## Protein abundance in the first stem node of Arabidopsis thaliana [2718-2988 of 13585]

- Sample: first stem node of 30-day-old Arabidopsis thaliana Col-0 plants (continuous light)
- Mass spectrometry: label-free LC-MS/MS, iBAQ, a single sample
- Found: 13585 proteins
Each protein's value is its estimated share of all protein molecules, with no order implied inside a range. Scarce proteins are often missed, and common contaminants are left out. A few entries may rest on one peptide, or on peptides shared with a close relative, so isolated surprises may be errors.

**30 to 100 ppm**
- ABCB1, ABC transporter B family member 1 [Q9ZR72]
- ABCF3, ABC transporter F family member 3 [Q8H0V6]
- ABCI7, Protein ABCI7, chloroplastic [Q9LQK7]
- ABCI8, Iron-sulfur cluster assembly SufBD family protein ABCI8, chloroplastic [Q9ZS97]
- ACA10, Calcium-transporting ATPase 10, plasma membrane-type [Q9SZR1]
- ACC1, Acetyl-CoA carboxylase 1 [Q38970]
- AGD7, ADP-ribosylation factor GTPase-activating protein AGD7 [O80925]
- AGD9, Probable ADP-ribosylation factor GTPase-activating protein AGD9 [Q9FIQ0]
- AHA2, ATPase 2, plasma membrane-type [P19456]
- AIG2A, Protein AIG2 A [P54121]
- AKR4C8, Aldo-keto reductase family 4 member C8 [O80944]
- ALY4, THO complex subunit 4D [Q6NQ72]
- AP17, AP-2 complex subunit sigma [Q84WL9]
- ARGAH1, Arginase 1, mitochondrial [P46637]
- ASA1, Anthranilate synthase alpha subunit 1, chloroplastic [P32068]
- At1g02475, Polyketide cyclase/dehydrase and lipid transport superfamily protein [AT1G02475]
- At1g03350, BSD domain-containing protein [AT1G03350]
- At1g04430, Probable methyltransferase PMT8 [Q940J9]
- At1g05320, Uncharacterized protein At1g05320 [AT1G05320]
- At1g07700, Thioredoxin-like 4, chloroplastic [Q9C5C5]
- At1g21065, Uncharacterized protein At1g21065 [AT1G21065]
- At1g21770, Acyl-CoA N-acyltransferases (NAT) superfamily protein [AT1G21770]
- At1g26690, Transmembrane emp24 domain-containing protein p24delta9 [Q9LQY3]
- At1g27090, (thale cress) hypothetical protein [AT1G27090]
- At1g30760, Monolignol oxidoreductase AtBBE-like 13 [Q93ZA3]
- At1g35420, Carboxymethylenebutenolidase homolog [AT1G35420]
- At1g36730, Probable eukaryotic translation initiation factor 5-1 [Q9C8F1]
- At1g51160, Trafficking protein particle complex subunit [AT1G51160]
- At1g52600, Signal peptidase complex catalytic subunit SEC11 [AT1G52600]
- At1g52780, RING-type E3 ubiquitin transferase [AT1G52780]
- At1g53760, (thale cress) hypothetical protein [AT1G53760]
- At1g65020, At1g65020 [AT1G65020]
- At1g70570, Anthranilate phosphoribosyltransferase [AT1G70570]
- At1g70650, Uncharacterized protein [AT1G70650]
- At1g75170, Sec14p-like phosphatidylinositol transfer family protein [AT1G75170]
- At1g77670, At1g77670 [AT1G77670]
- At1g80500, Trafficking protein particle complex subunit 2 [AT1G80500]
- At2g01630, Glucan endo-1,3-beta-glucosidase 3 [Q9ZU91]
- At2g17340, Damage-control phosphatase At2g17340 [Q949P3]
- At2g18770, Signal recognition particle receptor subunit beta [AT2G18770]
- At2g21960, Expressed protein [AT2G21960]
- At2g25310, ER membrane protein complex subunit-like protein (DUF2012) [AT2G25310]
- At2g25830, Probable transcriptional regulatory protein At2g25830 [O82314]
- At2g26210, Uncharacterized protein At2g26210 [AT2G26210]
- At2g35605, (thale cress) hypothetical protein [AT2G35605]
- At2g42710, Uncharacterized protein At2g42710 [AT2G42710]
- At2g47850, Zinc finger CCCH domain-containing protein 32 [Q84W91]
- At3g03070, NADH dehydrogenase [ubiquinone] iron-sulfur protein 6, mitochondrial [Q9M9M6]
- At3g05230, Signal peptidase complex subunit 3A [Q9MA96]
- At3g07568, (thale cress) hypothetical protein [AT3G07568]
- At3g12130, Zinc finger CCCH domain-containing protein 36 [Q9C7C3]
- At3g12345, (thale cress) hypothetical protein [AT3G12345]
- At3g15680, At3g15680 [AT3G15680]
- At3g16190, Probable inactive nicotinamidase At3g16190 [Q93Z51]
- At3g19240, Dem protein [AT3G19240]
- At3g19370, (thale cress) hypothetical protein [AT3G19370]
- AT3G23700
- At3g30841, Metalloenzyme domain-containing protein [AT3G30841]
- At3g32930, 6,7-dimethyl-8-ribityllumazine synthase [AT3G32930]
- At3g45190, SIT4 phosphatase-associated family protein [AT3G45190]
- At3g47000, Glycosyl hydrolase family protein [AT3G47000]
- At3g51140, DnaJ (DUF3353) [AT3G51140]
- At3g51890, Clathrin light chain 3 [F4J5M9]
- At3g53100, GDSL esterase/lipase At3g53100 [Q0WPI9]
- At3g63260, non-specific serine/threonine protein kinase [AT3G63260]
- At4g00090, AT4g00090/F6N15_8 [AT4G00090]
- At4g01700, Glycoside hydrolase family 19 catalytic domain-containing protein [AT4G01700]
- At4g04200, Signal peptidase complex subunit 2 [AT4G04200]
- At4g12130, Putative transferase At4g12130, mitochondrial [Q8L733]
- At4g13180, Uncharacterized protein [AT4G13180]
- At4g13350, Uncharacterized protein AT4g13350 [AT4G13350]
- AT4G20760
- At4g23620, Ribosomal protein L25/Gln-tRNA synthetase, anti-codon-binding domain-containing protein [AT4G23620]
- At4g26620, Sucrase-like protein [AT4G26620]
- At4g26870, Aspartate--tRNA ligase 1, cytoplasmic [Q8H104]
- At4g33360, Uncharacterized protein At4g33360 [AT4G33360]
- At4g33500, Probable protein phosphatase 2C 62 [Q93V88]
- At4g35785, RNA-binding (RRM/RBD/RNP motifs) family protein [AT4G35785]
- At4g35905, Protein preY, mitochondrial [AT4G35905]
- At4g37210, Tetratricopeptide SHNi-TPR domain-containing protein [AT4G37210]
- At4g38690, (thale cress) hypothetical protein [AT4G38690]
- At5g03610, GDSL esterase/lipase At5g03610 [Q9LZS7]
- AT5G05520
- At5g07910, Leucine-rich repeat (LRR) family protein [AT5G07910]
- At5g12110, Elongation factor 1-beta 1 [Q84WM9]
- At5g13140, Pollen Ole e 1 allergen and extensin family protein [AT5G13140]
- At5g18420, CCR4-NOT transcription complex subunit 11 [AT5G18420]
- At5g18550, Zinc finger CCCH domain-containing protein 58 [Q6NPN3]
- At5g25940, Nodulin-like protein [AT5G25940]
- At5g26330, At5g26330 [AT5G26330]
- At5g28040, Probable transcription factor At5g28040 [F4K5T4]
- At5g35170, Adenylate kinase 5, chloroplastic [Q8VYL1]
- At5g45950, GDSL esterase/lipase At5g45950 [Q9FJ41]
- At5g47840, Adenylate kinase 2, chloroplastic [Q9FIJ7]
- At5g48790, LOW PSII ACCUMULATION protein (DUF1995) [AT5G48790]
- At5g52320, CYP96A4 [AT5G52320]
- At5g55610, Isopentenyl-diphosphate delta-isomerase [AT5G55610]
- At5g57040, VOC domain-containing protein [AT5G57040]
- AT5G57860
- At5g58800, Probable NAD(P)H dehydrogenase (quinone) FQR1-like 3 [Q9LUX9]
- At5g66720, Probable protein phosphatase 2C 80 [Q9LVQ8]
- At5g67490, Succinate dehydrogenase assembly factor 4, mitochondrial [AT5G67490]
- ATJ15, Chaperone protein dnaJ 15 [Q9ZSY2]
- ATS1, Glycerol-3-phosphate acyltransferase, chloroplastic [Q43307]
- B''GAMMA, Probable serine/threonine protein phosphatase 2A regulatory subunit B''gamma [Q8VZQ4]
- BIG3, Brefeldin A-inhibited guanine nucleotide-exchange protein 3 [Q9LPC5]
- BOB1, Protein BOBBER 1 [Q9LV09]
- CBC2, Serine/threonine-protein kinase 52 [Q9FGB1]
- CCS, Copper chaperone for superoxide dismutase, chloroplastic/cytosolic [Q9LD47]
- CHI1, Chalcone--flavanone isomerase 1 [P41088]
- CLASP, CLIP-associated protein [Q8RWY6]
- CLO, 110 kDa U5 small nuclear ribonucleoprotein component CLO [Q9LNC5]
- CLSC5, Probable methyltransferase At1g29790 [Q8RWB7]
- CP12-2, Calvin cycle protein CP12-2, chloroplastic [Q9LZP9]
- CPFTSY, Cell division protein FtsY homolog, chloroplastic [O80842]
- CPK11, Calcium-dependent protein kinase 11 [Q39016]
- CRRSP38, Cysteine-rich repeat secretory protein 38 [Q9LRJ9]
- CRWN1, Protein CROWDED NUCLEI 1 [F4HRT5]
- CSP3, Cold shock domain-containing protein 3 [Q94C69]
- CSY3, Citrate synthase 3, peroxisomal [Q9SJH7]
- CuAOgamma2, Amine oxidase [copper-containing] gamma 2 [Q9M2B9]
- CURT1D, Protein CURVATURE THYLAKOID 1D, chloroplastic [Q8LDD3]
- CWINV3, Beta-fructofuranosidase, insoluble isoenzyme CWINV3 [Q67XZ3]
- CXE7, Probable carboxylesterase 7 [Q9ZQ91]
- CYP97C1, Carotene epsilon-monooxygenase, chloroplastic [Q6TBX7]
- DEK4, DEK domain-containing chromatin-associated protein 4 [F4K4Y5]
- DHNAT1, 1,4-dihydroxy-2-naphthoyl-CoA thioesterase 1 [Q9SX65]
- DOF2.4, Dof zinc finger protein DOF2.4 [O80928]
- DOF3.4, Dof zinc finger protein DOF3.4 [Q39088]
- DRP2A, Dynamin-2A [Q9SE83]
- DRT100, DNA damage-repair/toleration protein DRT100 [Q00874]
- DSP4, Phosphoglucan phosphatase DSP4, chloroplastic [Q9FEB5]
- DWF5, 7-dehydrocholesterol reductase [Q9LDU6]
- ECT2, YTH domain-containing protein ECT2 [Q9LJE5]
- EFTS, Elongation factor Ts, mitochondrial [Q5XF75]
- EGY2, Probable zinc metalloprotease EGY2, chloroplastic [Q9FFK3]
- EHD1, EH domain-containing protein 1 [Q94CF0]
- EIF(ISO)4E, Eukaryotic translation initiation factor isoform 4E [O04663]
- EIF2A, Eukaryotic translation initiation factor 2 subunit alpha [Q9FE78]
- EIF4B2, Eukaryotic translation initiation factor 4B2 [Q9SAD7]
- EMB86, Alanine--tRNA ligase, chloroplastic/mitochondrial [Q9FFC7]
- ENT1, Equilibrative nucleotide transporter 1 [Q8VXY7]
- FKBP20-2, Peptidyl-prolyl cis-trans isomerase FKBP20-2, chloroplastic [Q0WRJ7]
- FMOGS-OX5, Flavin-containing monooxygenase FMO GS-OX5 [A8MRX0]
- FSD1, Superoxide dismutase [Fe] 1, chloroplastic [P21276]
- FXG1, Alpha-L-fucosidase 3 [Q9FXE5]
- GAUT12, Probable galacturonosyltransferase 12 [Q9FH36]
- GDPD5, Glycerophosphodiester phosphodiesterase GDPD5 [Q9C907]
- GEM, GLABRA2 expression modulator [Q8S8F8]
- GET3B, ATPase GET3B [A1L4Y1]
- GGCT2;3, Gamma-glutamylcyclotransferase 2-3 [Q84QC1]
- GGT1, Glutathione hydrolase 1 [Q8VYW6]
- GLCAK1, Glucuronokinase 1 [Q93ZC9]
- GLCNAC1PUT2, UDP-N-acetylglucosamine diphosphorylase 2 [O64765]
- GMII, Alpha-mannosidase 2 [Q9LFR0]
- GPP2, (DL)-glycerol-3-phosphatase 2 [Q8VZP1]
- GSTF4, Glutathione S-transferase F4 [Q84TK0]
- GYRBM, DNA gyrase subunit B, mitochondrial [Q94BZ7]
- HDT2, Histone deacetylase HDT2 [Q56WH4]
- HGL1 [AT3G23640]
- HGO, Homogentisate 1,2-dioxygenase [Q9ZRA2]
- HHL1, Protein HHL1, chloroplastic [Q8LDL0]
- HISN1A, ATP phosphoribosyltransferase 1, chloroplastic [Q9S762]
- HISN6A [AT5G10330]
- HMGB2, High mobility group B protein 2 [O49596]
- HSP70-15, Heat shock 70 kDa protein 15 [F4HQD4]
- HSP90-3, Heat shock protein 90-3 [P51818]
- I-2, Protein phosphatase inhibitor 2 [Q9LTK0]
- IAN9, Immune-associated nucleotide-binding protein 9 [F4HT21]
- IPMS2, 2-isopropylmalate synthase 2, chloroplastic [Q9C550]
- ISPE, 4-diphosphocytidyl-2-C-methyl-D-erythritol kinase, chloroplastic [O81014]
- LAC11, Laccase-11 [Q8VZA1]
- LACS3, Long chain acyl-CoA synthetase 3 [Q9C7W4]
- LBD1, LOB domain-containing protein 1 [Q9LQR0]
- LESV, Protein LIKE EARLY STARVATION, chloroplastic [Q5EAH9]
- LLP, Lectin-like protein [Q9LZF5]
- LOX6, Lipoxygenase 6, chloroplastic [Q9CAG3]
- LPAT2, 1-acyl-sn-glycerol-3-phosphate acyltransferase 2 [Q8LG50]
- LRS1 [AT3G05090]
- LSH6, Protein LIGHT-DEPENDENT SHORT HYPOCOTYLS 6 [Q9LMK2]
- LTL1, GDSL esterase/lipase LTL1 [Q9M8Y5]
- MAM3, Methylthioalkylmalate synthase 3, chloroplastic [Q9FN52]
- MCTP6, Multiple C2 domain and transmembrane region protein 6 [Q9SKA3]
- MKK1, Mitogen-activated protein kinase kinase 1 [Q94A06]
- MOCS2, Molybdopterin synthase catalytic subunit [O22827]
- MPC3, Mitochondrial pyruvate carrier 3 [Q8LD38]
- MRS2-11, Magnesium transporter MRS2-11, chloroplastic [Q058N4]
- MTX1, Mitochondrial outer membrane import complex protein METAXIN [O64471]
- NCA1, Protein NCA1 [Q9M2V1]
- ndhO, NAD(P)H-quinone oxidoreductase subunit O, chloroplastic [Q9S829]
- NIC1, Nicotinamidase 1 [Q8S8F9]
- NRPB3, DNA-directed RNA polymerases II, IV and V subunit 3 [Q39211]
- NTR1, Thioredoxin reductase 1, mitochondrial [Q39243]
- NUP98A, Nuclear pore complex protein NUP98A [Q8RY25]
- ORRM6, Organelle RRM domain-containing protein 6, chloroplastic [Q9FX45]
- P58IPK, DnaJ protein P58IPK homolog [Q9LYW9]
- PABN1, Polyadenylate-binding protein 1 [Q93VI4]
- PANK2, Pantothenate kinase 2 [Q8L5Y9]
- PAO5, Probable polyamine oxidase 5 [Q9SU79]
- PDAT1, Phospholipid:diacylglycerol acyltransferase 1 [Q9FNA9]
- PDIL5-4, Protein disulfide-isomerase 5-4 [Q9T042]
- PDX11, Pyridoxal 5'-phosphate synthase subunit PDX1.1 [O80448]
- PER17, Peroxidase 17 [Q9SJZ2]
- PER27, Peroxidase 27 [Q43735]
- PER57, Peroxidase 57 [Q43729]
- PER71, Peroxidase 71 [Q43387]
- PEX11E, Peroxisomal membrane protein 11E [Q84JW1]
- PEX4, Protein PEROXIN-4 [Q8LGF7]
- PFD5, Prefoldin subunit 5 [P57742]
- PHOT1, Phototropin-1 [O48963]
- PIFI, Protein POST-ILLUMINATION CHLOROPHYLL FLUORESCENCE INCREASE, chloroplastic [Q9LVZ5]
- PIP, Proline iminopeptidase [P93732]
- PLDGAMMA1, Phospholipase D gamma 1 [Q9T053]
- PNSB2, Photosynthetic NDH subunit of subcomplex B 2, chloroplastic [Q94AQ8]
- PPD2, PsbP domain-containing protein 2, chloroplastic [Q8VY52]
- PRMT11, Protein arginine N-methyltransferase 1.1 [Q9SU94]
- PTI11, PTI1-like tyrosine-protein kinase 1 [Q8H1G6]
- PUX3, Plant UBX domain-containing protein 3 [Q9SUG6]
- PUX4, Plant UBX domain-containing protein 4 [Q8RWU7]
- PVA13, Vesicle-associated protein 1-3 [Q84WW5]
- PXG3, Probable peroxygenase 3 [O22788]
- RAD52-1, DNA repair RAD52-like protein 1, mitochondrial [Q9FVV7]
- RANGAP2, RAN GTPase-activating protein 2 [Q9M651]
- RBL2, RHOMBOID-like protein 2 [Q9CAN1]
- RCE1, NEDD8-conjugating enzyme Ubc12 [Q9SDY5]
- RFS6, Probable galactinol--sucrose galactosyltransferase 6 [Q8RX87]
- RH6, DEAD-box ATP-dependent RNA helicase 6 [Q94BV4]
- RHIP1, RGS1-HXK1-interacting protein 1 [Q84K90]
- RPL18AC, Large ribosomal subunit protein eL20x [Q9LUD4]
- RPL28, Large ribosomal subunit protein bL28c [O22795]
- RPL9D, Large ribosomal subunit protein uL6x [Q9SZX9]
- RPP0C, Large ribosomal subunit protein uL10x [P57691]
- rps12-A, Small ribosomal subunit protein uS12cz/uS12cy [P62126]
- RPS21B, Small ribosomal subunit protein eS21z [Q9M337]
- RPS3C, Small ribosomal subunit protein uS3x [Q9FJA6]
- SAL3, Probable 3'(2'),5'-bisphosphate nucleotidase 3 [Q8GY63]
- SBT2.6, Subtilisin-like protease SBT2.6 [Q9SZV5]
- SCPL27, Serine carboxypeptidase-like 27 [Q9SFB5]
- SCPL45, Serine carboxypeptidase-like 45 [Q93Y09]
- SDH2-2, Succinate dehydrogenase [ubiquinone] iron-sulfur subunit 2, mitochondrial [Q8LB02]
- SEC24C, Protein transport protein SEC24 C [Q9M081]
- SEC5A, Exocyst complex component SEC5A [Q8S3U9]
- SECA1, Protein translocase subunit SECA1, chloroplastic [Q9SYI0]
- SKP1A, SKP1-like protein 1A [Q39255]
- SMT1, Cycloartenol-C-24-methyltransferase [Q9LM02]
- SSL1, Protein STRICTOSIDINE SYNTHASE-LIKE 1 [F4IJZ6]
- SSL3, Protein STRICTOSIDINE SYNTHASE-LIKE 3 [Q8VWF6]
- STN7, Serine/threonine-protein kinase STN7, chloroplastic [Q9S713]
- SUC2, Sucrose transport protein SUC2 [Q39231]
- SYNO, Asparagine--tRNA ligase, chloroplastic/mitochondrial [O48593]
- SYP32, Syntaxin-32 [Q9LK09]
- TET8, Tetraspanin-8 [Q8S8Q6]
- TIC56, Protein TIC 56, chloroplastic [Q7Y1W1]
- TIM13, Mitochondrial import inner membrane translocase subunit TIM13 [Q9XH48]
- TPS5, Alpha,alpha-trehalose-phosphate synthase [UDP-forming] 5 [O23617]
- TRS130, Trafficking protein particle complex II-specific subunit 130 homolog [F4K0C4]
- TS2, Threonine synthase 2, chloroplastic [Q9SSP5]
- TUBG1, Tubulin gamma-1 chain [P38557]
- UGGT, UDP-glucose:glycoprotein glucosyltransferase [Q0WL80]
- UGT71B1, UDP-glycosyltransferase 71B1 [Q9LSY9]
- UGT71C5, UDP-glycosyltransferase 71C5 [Q9FE68]
- UGT79B2, UDP-glycosyltransferase 79B2 [Q9T080]
- URH1, Uridine nucleosidase 1 [Q9SJM7]
- URH2, Probable uridine nucleosidase 2 [Q8LAC4]
- UXT1, UDP-xylose transporter 1 [F4IHS9]
- VCL1, Protein VACUOLELESS1 [Q93VQ0]
- VHA-a2, V-type proton ATPase subunit a2 [Q9SJT7]
- VIP1, Transcription factor VIP1 [Q9MA75]
- VPS35A, Vacuolar protein sorting-associated protein 35A [Q7X659]
- WHY1, Single-stranded DNA-binding protein WHY1, chloroplastic [Q9M9S3]
- XPO1, Protein EXPORTIN 1A [Q9SMV6]